Hydrocarbons on the dissected pupal cuticle of Drosophila melanogaster imaged by cryo-OrbiSIMS

Empty pupal cuticles were dissected from Drosophila melanogaster pharate pupae 48 hours after puparium formation, washed, and mounted for cryogenic secondary ion mass spectrometry imaging in positive mode. The pupal cuticle carries a waxy layer of long-chain hydrocarbons, made by oenocytes and delivered to the cuticle, that limits water loss during metamorphosis. Hydrocarbons were assigned from their nitrogen-adduct [M+N]+ ions. Gas chromatography–mass spectrometry of pupal samples confirmed the presence of hydrocarbons of 29 to 37 carbons.

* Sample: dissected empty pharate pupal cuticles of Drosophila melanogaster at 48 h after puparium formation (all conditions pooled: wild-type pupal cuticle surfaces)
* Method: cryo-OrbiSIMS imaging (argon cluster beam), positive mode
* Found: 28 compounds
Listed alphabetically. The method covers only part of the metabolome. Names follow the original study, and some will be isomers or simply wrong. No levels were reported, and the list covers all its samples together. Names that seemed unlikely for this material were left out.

* Dotriacontadiene
* Dotriacontane
* Dotriacontatriene
* Dotriacontene
* Hentriacontane
* Hentriacontene
* Heptatriacontane
* Hexatriacontadiene
* Hexatriacontane
* Hexatriacontene
* Nonacosane
* Nonacosene
* Nonatriacontane
* Octatriacontadiene
* Octatriacontane
* Octatriacontene
* Pentatriacontadiene
* Pentatriacontane
* Pentatriacontene
* Tetratriacontadiene
* Tetratriacontane
* Tetratriacontatriene
* Tetratriacontene
* Triacontane
* Triacontene
* Tritriacontadiene
* Tritriacontane
* Tritriacontene

Every name is a hydrocarbon of 29 to 39 carbons, covering saturated alkanes, monoenes, dienes and two trienes, and many of them are longer than the hydrocarbons typical of adult flies. Because they are assigned from mass alone, double-bond positions and any methyl branching are not resolved.